Metabolites in brown forewings of the spotted lanternfly Lycorma delicatula (positive-ion LC-MS)

Adult spotted lanternflies were collected around Beijing in autumn. Their forewings were cut off, rinsed in buffer and frozen, and each sample pooled about 100 mg of forewings from many insects. The samples were extracted in cold 80% methanol and profiled by untargeted reverse-phase LC-MS/MS in positive-ion mode. These samples come from the brown form of the forewing; the species also has a blue form.

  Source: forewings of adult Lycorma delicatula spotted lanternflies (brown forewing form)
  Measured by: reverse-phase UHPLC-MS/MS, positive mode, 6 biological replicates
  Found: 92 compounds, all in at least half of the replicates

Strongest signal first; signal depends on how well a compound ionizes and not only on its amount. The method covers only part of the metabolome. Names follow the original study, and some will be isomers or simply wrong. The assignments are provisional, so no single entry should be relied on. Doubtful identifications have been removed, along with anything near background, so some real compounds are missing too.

Rank	Molecule
1	MG 18:2
2	Proline
3	Pantothenic acid
4	Glutamine
5	Isoleucine
6	Choline
7	Tryptophan
8	CAR 18:2
9	Guanine
10	Inosine
11	Putrescine
12	Valine
13	Uric acid
14	MG 18:1
15	Carnitine
16	Glutamic acid
17	LPE 18:2
18	Serine
19	Threonine
20	Spermidine
21	N-Acetyldopamine
22	Glutathione
23	Glycerophosphocholine
24	Methionine
25	CAR 18:1
26	CAR 2:0
27	Lysine
28	Phenylalanine
29	MG 18:0
30	CAR 16:0
31	Nicotinic acid
32	Arginine
33	Histidine
34	Hexose
35	AMP
36	CAR 16:1
37	Pantetheine
38	CAR 18:0
39	N6,N6,N6-Trimethyllysine
40	N-Acetylglutamic acid
41	LPC 16:1
42	Xanthine
43	Lactic acid
44	Asparagine
45	GABA
46	Alanine
47	Adenine
48	Citrulline
49	N-Acetyltyramine
50	Nicotinamide
51	Val-Pro
52	Uridine or Pseudouridine
53	Aspartic acid
54	LPE 16:0
55	DOPA
56	Biopterin
57	NMN
58	N-Acetyltyrosine
59	Glucose 1-phosphate
60	Mevalonic acid
61	LPE 18:0
62	Thiamine
63	Gly-Leu
64	Fructose 6-phosphate
65	CAR 5:0
66	Cytidine
67	N-Acetylglucosamine
68	Trehalose 6-phosphate
69	LPE 16:1
70	Glutathione disulfide
71	Thymine
72	CAR 3:0
73	Pyridoxal
74	CAR 10:0
75	N-Acetylvaline
76	N6-Methyllysine
77	Gly-Pro
78	Glycerol
79	2-Oxoglutaric acid
80	Kynurenine
81	CMP
82	Ornithine
83	gamma-Glu-Cys
84	Tyramine
85	gamma-Glu-Leu
86	5'-Methylthioadenosine
87	Ser-Gln
88	LPE 20:4
89	Leu-Val
90	Gly-Phe
91	Phe-Gln
92	N-Acetylphenylalanine

Free amino acids such as proline and glutamine are prominent, and there is a series of acylcarnitines, mainly with 16- and 18-carbon chains. N-acetyldopamine, a catecholamine that insects use to harden and tan their cuticle, is detected, as is N-acetyltyramine. The wing veins contain haemolymph, which may contribute part of these compounds.